## Metabolites detected in serum of children with autism spectrum disorder by positive-mode LC-MS

Children with autism spectrum disorder gave blood serum at baseline and again after six months of treatment with Dachaihu decoction, a traditional Chinese herbal formula investigated for effects on gut microbiota and behaviour. Untargeted reverse-phase LC-MS in positive ion mode was used, and the page lists the metabolites identified across all samples pooled.

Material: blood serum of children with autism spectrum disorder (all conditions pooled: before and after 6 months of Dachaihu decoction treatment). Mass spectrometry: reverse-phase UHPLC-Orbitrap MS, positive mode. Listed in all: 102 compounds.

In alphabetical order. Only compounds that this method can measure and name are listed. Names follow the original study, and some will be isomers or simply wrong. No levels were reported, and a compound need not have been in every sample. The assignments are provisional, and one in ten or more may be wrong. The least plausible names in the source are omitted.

1-Methylhistidine
4-Hydroxyphenyllactic acid
5'-Methylthioadenosine
Ala-Ile
Asp-Phe
Betaine
Bilirubin
Caffeine
CAR 10:0
CAR 12:0
CAR 14:0
CAR 16:0
CAR 18:1
CAR 18:2
CAR 2:0
CAR 3:0
CAR 4:0
CAR 6:0
CAR 8:0
Carnitine
Choline
Cortisol
Creatine
Creatinine
FA 18:3
gamma-Glu-Phe
Glucose
Glutamic acid
Glutamine
Glutarylcarnitine
Glycerophosphocholine
Glycocholic acid
Glycodeoxycholic acid
Hippuric acid
Histidine
Hypoxanthine
Indole-3-acetic acid
Indole-3-propionic acid
Indolelactic acid
Isoleucine
Kynurenine
LPC 14:0
LPC 15:0
LPC 16:0
LPC 17:0
LPC 18:0
LPC 18:1
LPC 18:2
LPC 18:3
LPC 20:2
LPC 20:3
LPC 20:4
LPC 20:5
LPC 22:5
LPC 22:6
LPC P-16:0
LPE 16:0
LPE 18:1
LPE 18:2
Methionine
N-Acetylalanine
N-Acetylornithine
N6,N6,N6-Trimethyllysine
N6-Acetyllysine
Oleamide
Ornithine
Palmitamide
Pantothenic acid
PC 16:0_18:3
PC 16:0_20:4
PC 16:0_20:5
PC 16:0_22:6
PC 18:0_22:6
PC 32:0
PC 32:2
PC 34:2
PC 38:6
PC O-16:0/16:1
PC O-16:0/18:1
PC P-16:0/20:4
PC P-16:0/22:6
PC P-18:0/20:3
PE P-18:0/18:2
Phenylacetylglutamine
Phenylalanine
Pipecolic acid
Proline
Pyroglutamic acid
S1P
SM 18:1;O2/14:0
SM 18:1;O2/16:0
SM 18:1;O2/18:1
SM 33:1;O2
Sphinganine
Sphingosine
Stachydrine
Theobromine
Trimethylamine N-oxide
Tryptophan
Tyrosine
Uracil
Urobilin

Positive mode picks up a long series of acylcarnitines, from acetylcarnitine to long-chain species, together with many lysophosphatidylcholines, phosphatidylcholines and sphingomyelins. Caffeine, theobromine and stachydrine are dietary in origin, and hippuric acid, indole-3-propionic acid and trimethylamine N-oxide reflect gut microbial metabolism.